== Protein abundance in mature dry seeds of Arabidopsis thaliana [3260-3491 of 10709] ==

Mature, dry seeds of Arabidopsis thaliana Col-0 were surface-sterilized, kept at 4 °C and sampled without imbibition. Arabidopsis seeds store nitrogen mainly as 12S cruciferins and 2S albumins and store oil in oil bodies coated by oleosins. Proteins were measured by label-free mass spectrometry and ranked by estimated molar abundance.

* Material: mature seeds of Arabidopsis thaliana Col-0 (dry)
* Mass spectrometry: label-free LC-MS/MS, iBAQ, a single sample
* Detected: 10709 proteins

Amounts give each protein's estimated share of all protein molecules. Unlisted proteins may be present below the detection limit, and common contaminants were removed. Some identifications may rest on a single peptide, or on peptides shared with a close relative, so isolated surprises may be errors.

CCS (Copper chaperone for superoxide dismutase, chloroplastic/cytosolic) [Q9LD47]: 14 ppm; VPS35C (Vacuolar protein sorting-associated protein 35C) [A8R7K9]: 14 ppm; SCPL25 (Serine carboxypeptidase-like 25) [Q8L9Y0]: 14 ppm; PIP2-2 (Aquaporin PIP2-2) [P43287]: 14 ppm; BSK1 (Serine/threonine-protein kinase BSK1) [Q944A7]: 14 ppm; VPS51 (Vacuolar protein sorting-associated protein 51 homolog) [Q0WQ75]: 14 ppm; AT5G43460: 14 ppm; At1g16860 (Uncharacterized membrane protein At1g16860) [Q9FZ45]: 14 ppm.
UBP1B (Oligouridylate-binding protein 1B) [Q9LQI9]: 14 ppm; BCAT5 (Branched-chain-amino-acid aminotransferase 5, chloroplastic) [Q9FYA6]: 14 ppm; XXT2 (Xyloglucan 6-xylosyltransferase 2) [O22775]: 14 ppm; At5g02570 (Histone H2B.9) [Q9LZ45]: 14 ppm; BET11 (Bet1-like SNARE 1-1) [Q9M2J9]: 14 ppm; At4g16510 (YbaK/aminoacyl-tRNA synthetase-associated domain-containing protein) [AT4G16510]: 14 ppm; At1g74260 (Probable phosphoribosylformylglycinamidine synthase, chloroplastic/mitochondrial) [Q9M8D3]: 14 ppm; ECT2 (YTH domain-containing protein ECT2) [Q9LJE5]: 14 ppm.
EIF2A (Eukaryotic translation initiation factor 2 subunit alpha) [Q9FE78]: 14 ppm; SS3 (Starch synthase 3, chloroplastic/amyloplastic) [F4IAG2]: 14 ppm; At5g12940 (Leucine-rich repeat-containing N-terminal plant-type domain-containing protein) [AT5G12940]: 14 ppm; S-ACP-DES5 (Stearoyl-[acyl-carrier-protein] 9-desaturase 5, chloroplastic) [Q9M879]: 14 ppm; FLS1 (Flavonol synthase/flavanone 3-hydroxylase) [Q96330]: 14 ppm; ILA (Protein ILITYHIA) [F4I893]: 14 ppm; XCT (Protein XAP5 CIRCADIAN TIMEKEEPER) [Q8H110]: 14 ppm; GLCAK1 (Glucuronokinase 1) [Q93ZC9]: 14 ppm.
At3g12010 (C18orf8) [AT3G12010]: 14 ppm; At5g67130 (PI-PLC X domain-containing protein At5g67130) [Q93XX5]: 14 ppm; WRKY4 (Probable WRKY transcription factor 4) [Q9XI90]: 14 ppm; At3g24068 (Uncharacterized protein) [AT3G24068]: 14 ppm; PLC9 (Phosphoinositide phospholipase C 9) [Q6NMA7]: 14 ppm; SCPL50 (Serine carboxypeptidase-like 50) [Q9M9Q6]: 14 ppm; At2g21260 (NAD(P)-linked oxidoreductase superfamily protein) [AT2G21260]: 14 ppm; PTC52 (Protochlorophyllide-dependent translocon component 52, chloroplastic) [Q8W496]: 14 ppm.
At5g47190 (Large ribosomal subunit protein bL19cy) [Q8RXX5]: 14 ppm; NRPB2 (DNA-directed RNA polymerase II subunit 2) [P38420]: 14 ppm; TH1 (Thiamine biosynthetic bifunctional enzyme TH1, chloroplastic) [Q5M731]: 14 ppm; HISN3 (1-(5-phosphoribosyl)-5-[(5-phosphoribosylamino)methylideneamino] imidazole-4-carboxamide isomerase HISN3, chloroplastic) [O82782]: 14 ppm; HCF164 (Thioredoxin-like protein HCF164, chloroplastic) [O23166]: 14 ppm; At4g10280 ((thale cress) hypothetical protein) [AT4G10280]: 14 ppm; U2AF35B (Splicing factor U2af small subunit B) [Q9FMY5]: 14 ppm; ADPG2 (Polygalacturonase ADPG2) [Q8RY29]: 14 ppm.
GMII (Alpha-mannosidase 2) [Q9LFR0]: 14 ppm; At1g05270 ((thale cress) hypothetical protein) [AT1G05270]: 14 ppm; PAL4 (Phenylalanine ammonia-lyase 4) [Q9SS45]: 14 ppm; AAE15 (Long-chain-fatty-acid--[acyl-carrier-protein] ligase AEE15, chloroplastic) [Q8W471]: 14 ppm; AT4G39960: 14 ppm; PPAN (Peter Pan-like protein) [Q9ASU7]: 14 ppm; SMC1 (Structural maintenance of chromosomes protein 1) [Q6Q1P4]: 14 ppm; BSK5 (Serine/threonine-protein kinase BSK5) [Q9FIL1]: 14 ppm.
VLN2 (Villin-2) [O81644]: 14 ppm; At2g28430 (At2g28430/T1B3.5) [AT2G28430]: 14 ppm; AATP2 (ADP,ATP carrier protein 2, chloroplastic) [P92935]: 14 ppm; At2g20280 (Zinc finger CCCH domain-containing protein 21) [Q9SK74]: 14 ppm; At5g47090 (AT5g47090/K14A3_4) [AT5G47090]: 14 ppm; EBS (Chromatin remodeling protein EBS) [F4JL28]: 14 ppm; SCPL46 (Serine carboxypeptidase-like 46) [Q8VY01]: 14 ppm; ANNAT7 (Annexin D7) [Q9LX07]: 14 ppm.
QPT (Nicotinate-nucleotide pyrophosphorylase [carboxylating], chloroplastic) [Q9ZU32]: 14 ppm; At1g31850 (Probable methyltransferase PMT20) [Q9C6S7]: 14 ppm; At4g12230 (Maspardin) [AT4G12230]: 14 ppm; AT5G63040: 14 ppm; PSAT2 (Phosphoserine aminotransferase 2, chloroplastic) [Q9SHP0]: 14 ppm; LACS9 (Long chain acyl-CoA synthetase 9, chloroplastic) [Q9CAP8]: 14 ppm; AP1M2 (AP-1 complex subunit mu-2) [O22715]: 13 ppm; SMD3A (Small nuclear ribonucleoprotein SmD3a) [Q9S7E6]: 13 ppm.
PETs (Polyprotein of EF-Ts, chloroplastic) [Q9SZD6]: 13 ppm; PBB2 (Proteasome subunit beta type-7-B) [Q7DLS1]: 13 ppm; NBR1 (Protein NBR1 homolog) [Q9SB64]: 13 ppm; At1g80890 ((thale cress) hypothetical protein) [AT1G80890]: 13 ppm; CRT3 (Calreticulin-3) [O04153]: 13 ppm; ZEU1 (Thymidylate kinase) [Q0WW55]: 13 ppm; MPK3 (Mitogen-activated protein kinase 3) [Q39023]: 13 ppm; RPL29 (Large ribosomal subunit protein uL29c) [Q9FJP3]: 13 ppm.
At1g07990 (Uncharacterized protein At1g07990) [AT1G07990]: 13 ppm; At5g58190 (YTH domain-containing family protein) [AT5G58190]: 13 ppm; ENDO3 (Endonuclease 3) [Q8LDW6]: 13 ppm; AXR4 (Protein AUXIN RESPONSE 4) [Q9FZ33]: 13 ppm; SYP51 (Syntaxin-51) [Q9SA23]: 13 ppm; AAE17 (Probable acyl-activating enzyme 17, peroxisomal) [F4KBF3]: 13 ppm; CDI (Protein CDI) [Q9XIP8]: 13 ppm; SYP61 (Syntaxin-61) [Q946Y7]: 13 ppm.
SEOB (Protein SIEVE ELEMENT OCCLUSION B) [Q9SS87]: 13 ppm; CPN10-1 (10 kDa chaperonin 1, chloroplastic) [Q9M1C2]: 13 ppm; ERD10 (Dehydrin ERD10) [P42759]: 13 ppm; At1g04850 (UBA domain-containing protein) [AT1G04850]: 13 ppm; SR45 (Serine/arginine-rich splicing factor SR45) [Q9SEE9]: 13 ppm; DHS1 (Phospho-2-dehydro-3-deoxyheptonate aldolase 1, chloroplastic) [P29976]: 13 ppm; At4g00780 (MATH domain-containing protein) [AT4G00780]: 13 ppm; At5g19485 (Translation initiation factor eIF2B subunit gamma) [AT5G19485]: 13 ppm.
At1g77480 (Aspartic proteinase Asp1) [AT1G77480]: 13 ppm; At2g26730 (Probable inactive receptor kinase At2g26730) [O48788]: 13 ppm; PGL4 (Probable 6-phosphogluconolactonase 4) [Q9FIN1]: 13 ppm; ATO (Splicing factor SF3a60 homolog) [Q9FG01]: 13 ppm; ASMT (Acetylserotonin O-methyltransferase) [Q9T003]: 13 ppm; At4g12790 (GPN-loop GTPase 3) [AT4G12790]: 13 ppm; SOT15 (Cytosolic sulfotransferase 15) [Q8L5A7]: 13 ppm; At3g08680 (Probable inactive receptor kinase At3g08680) [Q9C9Y8]: 13 ppm.
CALS9 (Callose synthase 9) [Q9SFU6]: 13 ppm; VPS60-1 (Vacuolar protein sorting-associated protein 60.1) [Q9LPN5]: 13 ppm; B''GAMMA (Probable serine/threonine protein phosphatase 2A regulatory subunit B''gamma) [Q8VZQ4]: 13 ppm; PEP5 (Elicitor peptide 5) [Q8LD63]: 13 ppm; EIF4E1 (Eukaryotic translation initiation factor 4E-1) [O23252]: 13 ppm; Mge1 (GrpE protein homolog 1, mitochondrial) [Q9FLP3]: 13 ppm; KDSA2 (2-dehydro-3-deoxyphosphooctonate aldolase 2) [Q6NQL4]: 13 ppm; At1g69250 (Uncharacterized protein) [AT1G69250]: 13 ppm.
RAD23B (Ubiquitin receptor RAD23b) [Q84L33]: 13 ppm; GRV2 (DnaJ homolog subfamily C GRV2) [F4IVL6]: 13 ppm; UGT73B3 (UDP-glycosyltransferase 73B3) [Q8W491]: 13 ppm; At4g23620 (Ribosomal protein L25/Gln-tRNA synthetase, anti-codon-binding domain-containing protein) [AT4G23620]: 13 ppm; RABD2A (Ras-related protein RABD2a) [P28188]: 13 ppm; At5g42470 (BRISC and BRCA1-A complex member 2) [AT5G42470]: 13 ppm; GTE4 (Transcription factor GTE4) [Q9LNC4]: 13 ppm; At3g23760 ((thale cress) hypothetical protein) [AT3G23760]: 13 ppm.
At4g10050 (Protein phosphatase methylesterase 1) [AT4G10050]: 13 ppm; UPS4 (Ureide permease 4) [Q9ZQ88]: 13 ppm; At1g65900 (Plant/protein) [AT1G65900]: 13 ppm; QCR7-2 (Cytochrome b-c1 complex subunit 7-2, mitochondrial) [F4JWS8]: 13 ppm; GA2 (Ent-kaur-16-ene synthase, chloroplastic) [Q9SAK2]: 13 ppm; NUDT25 (Nudix hydrolase 25) [Q9C6Z2]: 13 ppm; At1g80180 (MAPK kinase substrate protein At1g80180) [Q9SSC1]: 13 ppm; At4g21110 (AT4g21110/F7J7_50) [AT4G21110]: 13 ppm.
GSTF12 (Glutathione S-transferase F12) [Q9FE46]: 13 ppm; COQ5 (2-methoxy-6-polyprenyl-1,4-benzoquinol methylase, mitochondrial) [Q9LVC8]: 13 ppm; NHD1 (Sodium/proton antiporter 1) [Q9LT68]: 13 ppm; AT5G03880: 13 ppm; At1g60970 (Coatomer subunit zeta-1) [Q940S5]: 13 ppm; AT1G32280: 13 ppm; At4g17260 (L-lactate dehydrogenase) [AT4G17260]: 13 ppm; At2g39080 (Uncharacterized protein At2g39080) [AT2G39080]: 13 ppm.
ALAAT2 (Alanine aminotransferase 2, mitochondrial) [Q9LDV4]: 13 ppm; CSN2 (COP9 signalosome complex subunit 2) [Q8W207]: 13 ppm; ATTLL1 [AT1G45201]: 13 ppm; At4g03020 (Transducin family protein) [AT4G03020]: 13 ppm; SUC4 (Sucrose transport protein SUC4) [Q9FE59]: 13 ppm; At5g47570 (NADH dehydrogenase [ubiquinone] 1 beta subcomplex subunit 8, mitochondrial) [Q9FGK0]: 13 ppm; At3g04180 (Germin-like protein subfamily 1 member 4) [Q9M8X4]: 13 ppm; At1g51160 (Trafficking protein particle complex subunit) [AT1G51160]: 13 ppm.
EPSIN1 (Clathrin interactor EPSIN 1) [Q8VY07]: 13 ppm; At3g21600 (Senescence/dehydration-associated protein-like protein) [AT3G21600]: 13 ppm; IPP1 (Isopentenyl-diphosphate Delta-isomerase I, chloroplastic) [Q38929]: 13 ppm; PP2AA1 (Serine/threonine-protein phosphatase 2A 65 kDa regulatory subunit A alpha isoform) [Q38845]: 13 ppm; At3g59020 (Importin beta-like SAD2 homolog) [F4J738]: 13 ppm; GWD3 (Phosphoglucan, water dikinase, chloroplastic) [Q6ZY51]: 13 ppm; HAL3A (Phosphopantothenoylcysteine decarboxylase) [Q9SWE5]: 13 ppm; MED22B (Mediator of RNA polymerase II transcription subunit 22b) [Q8LCH5]: 13 ppm.
FKBP17-2 (Peptidyl-prolyl cis-trans isomerase FKBP17-2, chloroplastic) [Q9LDY5]: 13 ppm; RHD3 (Protein ROOT HAIR DEFECTIVE 3) [P93042]: 13 ppm; RE (Protein RETICULATA, chloroplastic) [B9DFK5]: 13 ppm; PVA13 (Vesicle-associated protein 1-3) [Q84WW5]: 13 ppm; At1g72640 (At1g72640) [AT1G72640]: 13 ppm; At3g17365 (S-adenosyl-L-methionine-dependent methyltransferases superfamily protein) [AT3G17365]: 13 ppm; SEC3A (Exocyst complex component SEC3A) [Q9SX85]: 13 ppm; At3g05280 (Protein YIP) [AT3G05280]: 13 ppm.
IMPL1 (Phosphatase IMPL1, chloroplastic) [Q94F00]: 13 ppm; CYP18-1 (Peptidyl-prolyl cis-trans isomerase CYP18-1) [Q9LPC7]: 13 ppm; At5g57330 (glucose-6-phosphate 1-epimerase) [AT5G57330]: 13 ppm; NUP62 (Nuclear pore complex protein NUP62) [Q8L7F7]: 13 ppm; CP33 (RNA-binding protein CP33, chloroplastic) [Q39061]: 13 ppm; NUDT2 (Nudix hydrolase 2) [Q94B74]: 13 ppm; ALY3 (THO complex subunit 4C) [Q94EH8]: 13 ppm; CSN6B (COP9 signalosome complex subunit 6b) [Q8W1P0]: 13 ppm.
SCAMP4 (Secretory carrier-associated membrane protein 4) [Q9C6X2]: 13 ppm; At4g26790 (GDSL esterase/lipase At4g26790) [Q8VY93]: 13 ppm; EIF4G (Eukaryotic translation initiation factor 4G) [Q76E23]: 13 ppm; At5g09270 ((thale cress) hypothetical protein) [AT5G09270]: 13 ppm; PERK1 (Proline-rich receptor-like protein kinase PERK1) [Q9LV48]: 13 ppm; DRM1 (Dormancy-associated protein 1) [B9DGG8]: 13 ppm; At5g61820 (Stress up-regulated Nod 19 protein) [AT5G61820]: 13 ppm; At1g80500 (Trafficking protein particle complex subunit 2) [AT1G80500]: 13 ppm.
CDKA-1 (Cyclin-dependent kinase A-1) [P24100]: 13 ppm; At1g05720 (Selenoprotein F) [AT1G05720]: 13 ppm; RABA1E (Ras-related protein RABA1e) [O49513]: 13 ppm; At1g79990 (Coatomer subunit beta'-1) [Q9CAA0]: 13 ppm; RPN2B (26S proteasome non-ATPase regulatory subunit 1 homolog B) [Q9MAT0]: 13 ppm; At4g28706 (PfkB-like carbohydrate kinase family protein) [AT4G28706]: 13 ppm; PAT1 (Anthranilate phosphoribosyltransferase, chloroplastic) [Q02166]: 13 ppm; DGD2 (Digalactosyldiacylglycerol synthase 2, chloroplastic) [Q8W1S1]: 13 ppm.
BIM2 (Transcription factor BIM2) [Q9CAA4]: 13 ppm; NPF5.1 (Protein NRT1/ PTR FAMILY 5.1) [Q8VZR7]: 13 ppm; LPA3 (Protein LPA3) [Q8H0W0]: 13 ppm; At5g49930 (Uncharacterized protein At5g49930) [AT5G49930]: 13 ppm; TIC62 (Protein TIC 62, chloroplastic) [Q8H0U5]: 13 ppm; GSTU13 (Glutathione S-transferase U13) [Q9FUS6]: 13 ppm; At4g31790 (Probable diphthine methyl ester synthase) [O81769]: 13 ppm; AT1G14130: 13 ppm.
PDIL5-4 (Protein disulfide-isomerase 5-4) [Q9T042]: 13 ppm; RER1B (Protein RER1B) [O48671]: 13 ppm; GIF2 (GRF1-interacting factor 2) [Q9MAL9]: 13 ppm; At3g28220 (AT3g28220/T19D11_3) [AT3G28220]: 13 ppm; AHA3 (ATPase 3, plasma membrane-type) [P20431]: 13 ppm; At4g16380 (Heavy metal transport/detoxification superfamily protein) [AT4G16380]: 13 ppm; RP2 (Pyruvate, phosphate dikinase regulatory protein 2) [Q9MAC9]: 13 ppm; UKL2 (Uridine/cytidine kinase UKL1, chloroplastic) [Q9LK34]: 13 ppm.
At1g51730 (Ubiquitin-conjugating enzyme family protein) [AT1G51730]: 13 ppm; CRK32 (Putative cysteine-rich receptor-like protein kinase 32) [Q9LDS6]: 13 ppm; ABCC5 (ABC transporter C family member 5) [Q7GB25]: 13 ppm; At2g39795 (Uncharacterized protein At2g39795, mitochondrial) [Q8W487]: 13 ppm; STKL1 (Transcription factor STKL1) [Q8LG05]: 13 ppm; PAE12 (Pectin acetylesterase 12) [Q9SFF6]: 13 ppm; CPSF100 (Cleavage and polyadenylation specificity factor subunit 2) [Q9LKF9]: 13 ppm; UGT84A3 (UDP-glycosyltransferase 84A3) [O23401]: 13 ppm.
At4g24130 ((thale cress) hypothetical protein) [AT4G24130]: 12 ppm; At4g01897 (At4g01897) [AT4G01897]: 12 ppm; ATJ2 (Chaperone protein dnaJ 2) [P42825]: 12 ppm; IPUT1 (Inositol phosphorylceramide glucuronosyltransferase 1) [Q8GWB7]: 12 ppm; At4g28100 (Uncharacterized GPI-anchored protein At4g28100) [Q9SUC9]: 12 ppm; NAA10 (N-terminal acetyltransferase A complex catalytic subunit NAA10) [Q9FKI4]: 12 ppm; APY2 (Apyrase 2) [Q9SPM5]: 12 ppm; At2g33255 (Haloacid dehalogenase-like hydrolase domain-containing protein At2g33255) [Q8RYE9]: 12 ppm.
TIM23-2 (Mitochondrial import inner membrane translocase subunit TIM23-2) [Q38820]: 12 ppm; At5g50170 (C2 and GRAM domain-containing protein At5g50170) [Q9FGS8]: 12 ppm; ASIL1 (Trihelix transcription factor ASIL1) [Q9SYG2]: 12 ppm; At1g27190 (Probable inactive receptor kinase At1g27190) [O04567]: 12 ppm; PXM16 (Insulin-degrading enzyme-like 1, peroxisomal) [O22941]: 12 ppm; PDR2 (Probable manganese-transporting ATPase PDR2) [Q9LT02]: 12 ppm; PME58 (Probable pectinesterase/pectinesterase inhibitor 58) [Q9FJ21]: 12 ppm; TSB1 (Tryptophan synthase beta chain 1, chloroplastic) [P14671]: 12 ppm.
AT3G59870: 12 ppm; At2g38580 (Mitochondrial ATP synthase D chain-related protein) [AT2G38580]: 12 ppm; YLS8 (Thioredoxin-like protein YLS8) [Q9FE62]: 12 ppm; FTIP4 (FT-interacting protein 4) [Q9C8H3]: 12 ppm; At1g80930 (At1g80930/F23A5_23) [AT1G80930]: 12 ppm; AT1G07135: 12 ppm; GPC1 (Glycerophosphocholine acyltransferase 1) [Q9FJB4]: 12 ppm; P4H3 (Probable prolyl 4-hydroxylase 3) [Q9LN20]: 12 ppm.
SEC23A (Protein transport protein SEC23 A) [Q84WV4]: 12 ppm; At2g34310 (Uncharacterized protein) [AT2G34310]: 12 ppm; At2g35410 (Putative chloroplast RNA binding protein) [AT2G35410]: 12 ppm; SBT3.11 (Subtilisin-like protease SBT3.11) [Q1PDX5]: 12 ppm; LPPG (Lipid phosphate phosphatase gamma) [Q6NLA5]: 12 ppm; TPC1 (Two pore calcium channel protein 1) [Q94KI8]: 12 ppm; At5g16590 (Probable inactive receptor kinase At5g16590) [Q9FMD7]: 12 ppm; At5g28830 (Calcium-binding EF hand family protein) [AT5G28830]: 12 ppm.